# Palmitoylcholine

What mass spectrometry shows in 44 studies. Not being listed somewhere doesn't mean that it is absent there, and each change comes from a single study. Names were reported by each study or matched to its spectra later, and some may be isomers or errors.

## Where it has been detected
  blood plasma (Homo sapiens)	12 studies
  blood serum (Mus musculus)	7 studies
  blood serum (Homo sapiens)	6 studies
  feces (Homo sapiens)	2 studies
  cecal contents (Mus musculus)	2 studies
  brain (Mus musculus)	2 studies
  colostrum (Homo sapiens)	1 study
  sputum (Homo sapiens)	1 study
  PC-3M cells (Homo sapiens)	1 study
  patient-derived xenograft tumor (Homo sapiens with Mus musculus)	1 study
  breast tumor (Homo sapiens)	1 study
  MCF-7 cells (Homo sapiens)	1 study
  MDA-MB-231 cells (Homo sapiens)	1 study
  glioblastoma xenograft (Homo sapiens with Mus musculus)	1 study
  pancreas (Homo sapiens)	1 study
  Panc 10.05 cells (Homo sapiens)	1 study
  MSIE cells (Mus musculus)	1 study
  gastrocnemius muscle (Mus musculus)	1 study
  lung (Mus musculus)	1 study
  blood plasma (Mus musculus)	1 study
  visceral white adipose tissue (Mus musculus)	1 study
  prostate (Mus musculus)	1 study
  placenta (Mus musculus)	1 study
  fetal serum (Mus musculus)	1 study
  cerebral cortex (Mus musculus)	1 study
  embryonic fibroblasts (Mus musculus)	1 study
  striatum (Mus musculus)	1 study
  heart (Mus musculus)	1 study
  quadriceps muscle (Mus musculus)	1 study
  liver (Mus musculus)	1 study
  feces (Mus musculus)	1 study
  cecal content (Rattus norvegicus)	1 study
  blood serum (Rattus norvegicus)	1 study
  blood serum (Sus scrofa)	1 study

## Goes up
  Envigo (hyperparasitemia-susceptible) vs Jackson (resistant) vendor mice [blood serum of 7-week-old female C57BL/6 mice]: 2.5× (n=6)
  antibiotic treatment vs untreated [feces of female C57BL/6J mice]: 1.7× (n=8)
  Hi-MYC vs wild type, both on high-fat diet [dorsolateral prostate lobes of 24-week-old FVB mice]: 1.9× (n=6)

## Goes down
  after maximal exercise vs at rest, untrained men [venous blood serum of healthy adult men]: 10× (n=7)
  after maximal exercise vs at rest, endurance athletes [venous blood serum of healthy adult men]: 9× (n=11)
  after maximal exercise vs at rest, natural bodybuilders [venous blood serum of healthy adult men]: 13× (n=9)
  after maximal exercise vs at rest, sprinters [venous blood serum of healthy adult men]: 19× (n=8)
  Pkm2 knockout (4-hydroxytamoxifen-induced Cre-ER) vs wild type [immortalized mouse embryonic fibroblasts (Pkm2 floxed, Cre-ER)]: 2.8× (n=4)